**Glucose 6-phosphate (entries 1 to 209 of 419)**

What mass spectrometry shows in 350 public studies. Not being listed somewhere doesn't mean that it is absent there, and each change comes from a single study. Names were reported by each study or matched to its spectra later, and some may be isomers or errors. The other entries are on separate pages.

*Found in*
* liver (Mus musculus)	18 studies
* feces (Mus musculus)	8 studies
* blood (Homo sapiens)	7 studies
* blood serum (Mus musculus)	7 studies
* heart (Mus musculus)	6 studies
* brain (Mus musculus)	6 studies
* feces (Homo sapiens)	5 studies
* liver (Rattus norvegicus)	5 studies
* root (Arabidopsis thaliana)	4 studies
* cecal contents (Gallus gallus)	4 studies
* red blood cells (Homo sapiens)	4 studies
* gastrocnemius muscle (Mus musculus)	4 studies
* cultured cells (Chlamydomonas reinhardtii)	3 studies
* larva (Danio rerio)	3 studies
* cultured cells (Escherichia coli)	3 studies
* saliva (Homo sapiens)	3 studies
* blood plasma (Homo sapiens)	3 studies
* colon (Mus musculus)	3 studies
* placenta (Mus musculus)	3 studies
* cultured cells (Salmonella enterica)	3 studies
* cultured cells (Schizosaccharomyces pombe)	3 studies
* bloodstream form (Trypanosoma brucei)	3 studies
* leaf (Arabidopsis thaliana)	2 studies
* shoot (Arabidopsis thaliana)	2 studies
* seed (Arabidopsis thaliana)	2 studies
* milk (Bos taurus)	2 studies
* cultured cells (Candida glabrata)	2 studies
* cultured cells (Chlorella sp.)	2 studies
* HEK293 cells (Homo sapiens)	2 studies
* colon (Homo sapiens)	2 studies
* MDA-MB-231 cells (Homo sapiens)	2 studies
* A549 cells (Homo sapiens)	2 studies
* urine (Homo sapiens)	2 studies
* breast milk (Homo sapiens)	2 studies
* THP-1 cells (Homo sapiens)	2 studies
* cultured cells (Komagataella phaffii)	2 studies
* root (Medicago sativa)	2 studies
* blood plasma (Mus musculus)	2 studies
* colon contents (Mus musculus)	2 studies
* RAW264.7 cells (Mus musculus)	2 studies
* hepatocellular carcinoma (Mus musculus)	2 studies
* kidney (Mus musculus)	2 studies
* liver tumor (Mus musculus)	2 studies
* bone marrow-derived macrophages (Mus musculus)	2 studies
* cerebral cortex (Mus musculus)	2 studies
* quadriceps muscle (Mus musculus)	2 studies
* leaf (Nicotiana tabacum)	2 studies
* seed (Oryza sativa)	2 studies
* kidney (Rattus norvegicus)	2 studies
* cultured cells (Saccharomyces cerevisiae)	2 studies
* leaf (Solanum tuberosum)	2 studies
* tuber (Solanum tuberosum)	2 studies
* cultured cells (Staphylococcus aureus)	2 studies
* whey (Acetobacter fabarum with Lactococcus lactis with Bos taurus)	1 study
* whey (Acetobacter ghanensis with Lactococcus lactis with Bos taurus)	1 study
* cultured cells (Acidithiobacillus ferrooxidans)	1 study
* salivary gland (Aedes aegypti)	1 study
* skin (Anas platyrhynchos)	1 study
* whole body (Anopheles coluzzii with Plasmodium falciparum)	1 study
* hemolymph (Apis mellifera)	1 study
* liver (Aquarana catesbeiana)	1 study
* leaf (Arabidopsis lyrata)	1 study
* leaf (Arabidopsis thaliana with Pseudomonas syringae)	1 study
* seedling (Arabidopsis thaliana)	1 study
* cell suspension culture (Arabidopsis thaliana)	1 study
* aerial parts (Arabidopsis thaliana)	1 study
* root (Arachis hypogaea)	1 study
* shoot (Arachis hypogaea)	1 study
* mycelium (Aspergillus fumigatus)	1 study
* fruiting body (Auricularia heimuer)	1 study
* cultured cells (Bacillus siamensis)	1 study
* taproot (Beta vulgaris)	1 study
* whole organism (Bombyx mori)	1 study
* jejunum (Bos grunniens)	1 study
* jejunum (Bos grunniens with Escherichia coli)	1 study
* jejunum (Bos grunniens with Escherichia coli with Pediococcus pentosaceus)	1 study
* mammary gland (Bos taurus)	1 study
* mesophyll cells (Brassica napus)	1 study
* shoot (Brassica napus)	1 study
* young adult (Caenorhabditis elegans)	1 study
* leaf (Camellia sinensis)	1 study
* cultured cells (Candida albicans)	1 study
* uterus (Capra hircus)	1 study
* shoot apical meristem (Carica papaya)	1 study
* antler tip mesenchyme (Cervus nippon)	1 study
* seed (Chenopodium quinoa)	1 study
* Vero cells (Chlorocebus aethiops)	1 study
* fruit pith (Citrus reticulata)	1 study
* visceral mass (Corbicula fluminea)	1 study
* CHO cells (Cricetulus griseus)	1 study
* needle (Cryptomeria fortunei)	1 study
* leaf (Cucumis sativus)	1 study
* intestinal contents (Cyprinus carpio)	1 study
* larva (Danio rerio with Streptococcus pneumoniae)	1 study
* tuber (Dioscorea polystachya)	1 study
* cultured cells (Ditylum sp.)	1 study
* whole body (Drosophila melanogaster)	1 study
* hemolymph (Drosophila melanogaster)	1 study
* head (Drosophila melanogaster)	1 study
* muscle (Drosophila melanogaster)	1 study
* brain (Eleutheronema tetradactylum)	1 study
* intestine (Eleutheronema tetradactylum)	1 study
* liver (Eleutheronema tetradactylum)	1 study
* epidermis (Epinephelus fuscoguttatus x Epinephelus lanceolatus)	1 study
* jejunal contents (Gallus gallus)	1 study
* feces (Gallus gallus)	1 study
* liver (Gallus gallus)	1 study
* subcutaneous adipose tissue (Gallus gallus domesticus)	1 study
* tuber (Gastrodia elata with Heyndrickxia coagulans)	1 study
* trophozoites (Giardia duodenalis)	1 study
* trophozoites (Giardia duodenalis with Giardia lamblia virus)	1 study
* mycelium (Glomerella cingulata)	1 study
* seed (Glycine max)	1 study
* leaf (Glycine soja)	1 study
* root (Glycine soja)	1 study
* cultured cells (Helicobacter pylori)	1 study
* peripheral blood mononuclear cells (Homo sapiens)	1 study
* erythroblasts (Homo sapiens)	1 study
* Ect1/E6E7 cells (Homo sapiens)	1 study
* heart (Homo sapiens)	1 study
* HONE-1 cells (Homo sapiens)	1 study
* HL-60 cells (Homo sapiens)	1 study
* T47D cells (Homo sapiens)	1 study
* carotid atherosclerotic plaque (Homo sapiens)	1 study
* brain organoids (Homo sapiens)	1 study
* HCT116 cells (Homo sapiens)	1 study
* Huh7 cells (Homo sapiens)	1 study
* H1792 cells (Homo sapiens)	1 study
* U2OS cells (Homo sapiens)	1 study
* engineered heart tissue (Homo sapiens)	1 study
* dried blood spot (Homo sapiens)	1 study
* diabetic foot ulcer (Homo sapiens with Staphylococcus aureus)	1 study
* THLE-2 cells (Homo sapiens)	1 study
* left atrial appendage (Homo sapiens)	1 study
* thrombus (Homo sapiens)	1 study
* skin fibroblasts (Homo sapiens)	1 study
* seminal plasma (Homo sapiens)	1 study
* A549 cells (Homo sapiens with Alphainfluenzavirus influenzae)	1 study
* kidney (Homo sapiens)	1 study
* biliary organoids (Homo sapiens)	1 study
* SH-SY5Y cells (Homo sapiens)	1 study
* A2780/DDP cells (Homo sapiens)	1 study
* iPSC-derived neurons (Homo sapiens)	1 study
* Ramos cells (Homo sapiens)	1 study
* PC-3M cells (Homo sapiens)	1 study
* ciPTEC cells (Homo sapiens)	1 study
* Calu-3 cells (Homo sapiens)	1 study
* HEK293T cells (Homo sapiens)	1 study
* patient-derived xenograft tumor (Homo sapiens with Mus musculus)	1 study
* breast tumor (Homo sapiens)	1 study
* leukocytes (Homo sapiens)	1 study
* embryonic stem cells (Homo sapiens)	1 study
* MIA PaCa-2 cells (Homo sapiens)	1 study
* SCC13 cells (Homo sapiens)	1 study
* MCF-7 cells (Homo sapiens)	1 study
* HSC-3 cells (Homo sapiens)	1 study
* ciPTEC-14.4 cells (Homo sapiens)	1 study
* activated T cells (Homo sapiens)	1 study
* skeletal muscle (Homo sapiens)	1 study
* Lu-139 xenograft tumor (Homo sapiens with Mus musculus)	1 study
* xenograft tumor (Homo sapiens with Mus musculus)	1 study
* glioblastoma xenograft (Homo sapiens with Mus musculus)	1 study
* nasal mucus (Homo sapiens)	1 study
* neuroepithelial stem cells (Homo sapiens)	1 study
* Jurkat cells (Homo sapiens)	1 study
* MOLT-16 cells (Homo sapiens)	1 study
* ascending aorta (Homo sapiens)	1 study
* colorectum (Homo sapiens)	1 study
* OVCAR-8 cells (Homo sapiens)	1 study
* 786-O cells (Homo sapiens)	1 study
* in vitro-differentiated adipocytes (Homo sapiens)	1 study
* Panc 10.05 cells (Homo sapiens)	1 study
* HepG2 cells (Homo sapiens)	1 study
* leaf (Hordeum vulgare)	1 study
* ISE6 cells (Ixodes scapularis)	1 study
* ISE6 cells (Ixodes scapularis with Anaplasma phagocytophilum)	1 study
* ISE6 cells (Ixodes scapularis with Borrelia burgdorferi)	1 study
* ISE6 cells (Ixodes scapularis with Rickettsia buchneri)	1 study
* cultured cells (Klebsiella pneumoniae)	1 study
* fermented milk (Lactococcus lactis with Bos taurus)	1 study
* whey (Lactococcus lactis with Bos taurus)	1 study
* shoot (Lotus japonicus)	1 study
* bud (Lycium barbarum)	1 study
* anterior insular cortex (Macaca fascicularis)	1 study
* parietal cortex (Macaca fascicularis)	1 study
* primary visual cortex (Macaca fascicularis)	1 study
* hepatopancreas (Macrobrachium rosenbergii)	1 study
* fruit flesh (Malus domestica)	1 study
* root (Monochasma savatieri)	1 study
* duodenal contents (Mus musculus)	1 study
* jejunal contents (Mus musculus)	1 study
* ileal contents (Mus musculus)	1 study
* lung (Mus musculus with Aspergillus fumigatus)	1 study
* sperm (Mus musculus)	1 study
* skin (Mus musculus)	1 study
* blood (Mus musculus)	1 study
* hippocampus (Mus musculus)	1 study
* femur (Mus musculus)	1 study
* medial prefrontal cortex (Mus musculus)	1 study
* frontal lobe (Mus musculus)	1 study
* skeletal muscle (Mus musculus)	1 study
* MSIE cells (Mus musculus)	1 study
* cecal contents (Mus musculus)	1 study
* lung (Mus musculus)	1 study
* proximal tubular epithelial cells (Mus musculus)	1 study
* J2 macrophages (Mus musculus)	1 study
* J2 macrophages (Mus musculus with Cowpox virus)	1 study
* small intestinal content (Mus musculus)	1 study
* visceral white adipose tissue (Mus musculus)	1 study